Small-molecule content of human MOLT-16 T-cell leukaemia cells by GC-MS

MOLT-16 is a human T-cell acute lymphoblastic leukaemia line. The cells were cultured for 48 hours in RPMI 1640 with fetal bovine serum, either with vehicle or with 10 µM hydrazinosuccinic acid, an inhibitor of aspartate aminotransferase. This enzyme interconverts aspartate and 2-oxoglutarate with oxaloacetate and glutamate. Treated and untreated cells are pooled here to describe the line's overall small-molecule content, measured by untargeted gas chromatography–mass spectrometry.

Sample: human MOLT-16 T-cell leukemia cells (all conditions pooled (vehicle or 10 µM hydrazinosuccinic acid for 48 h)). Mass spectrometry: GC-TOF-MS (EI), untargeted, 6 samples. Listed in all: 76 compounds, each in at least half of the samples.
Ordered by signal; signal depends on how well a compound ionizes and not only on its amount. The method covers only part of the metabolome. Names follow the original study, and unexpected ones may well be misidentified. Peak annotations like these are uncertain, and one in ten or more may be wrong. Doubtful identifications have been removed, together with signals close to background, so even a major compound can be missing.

Proline
myo-Inositol
Lactic acid
Taurine
Glutamic acid
Glycerol 3-phosphate
Stearic acid
Malic acid
Aspartic acid
Palmitic acid
2-Oxobutanoic acid
Threonine
Citric acid or Isocitric acid
AMP
4-Hydroxyproline
Hypotaurine
Serine
Pyroglutamic acid
Nicotinamide
Isoleucine
beta-Alanine
Asparagine
Hexitol
Leucine
Phosphoethanolamine
Valine
Fumaric acid
Ornithine
scyllo-Inositol
Cholesterol
FA 18:1
Glucose
GABA
Urea
Erythritol
Lanosterol
Glycerol 2-phosphate
Phenylalanine
Tyrosine
Arginine
Fructose 1-phosphate
Cysteine
FA 20:1
Lysine
Fructose
Glycine
Allantoin
Adenine
Glutamine
Spermidine
Hypoxanthine
Tryptophan
Creatinine
Pantothenic acid
Docosapentaenoic acid
Xylulose 5-phosphate
Succinic acid
Uracil
Cystathionine
Uridine
Glycolic acid
Pentitol
Heptadecanoic acid
Spermine
Glucose 6-phosphate
Putrescine
Ribose 5-phosphate
Cystine
Alanine
Maltose
S-Adenosylmethionine or Methylthioadenosine
2-Oxoglutaric acid
Ribose
Docosahexaenoic acid
Sedoheptulose 7-phosphate
Arachidic acid

Proline, myo-inositol, lactate, taurine and glutamate lead the list, with TCA-cycle intermediates such as malate and citrate also prominent. Because treated and untreated cells are combined, metabolites around aspartate and glutamate may reflect a mixture of the two states. Glutamine is likely underrepresented, since it partly converts to pyroglutamic acid during derivatization.